## PC 16:0_36:6

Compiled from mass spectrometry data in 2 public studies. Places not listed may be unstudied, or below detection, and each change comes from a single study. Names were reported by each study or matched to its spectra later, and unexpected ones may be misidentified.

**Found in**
• brain (Mus musculus) | 1 study
• eye (Mus musculus) | 1 study
• retina (Mus musculus) | 1 study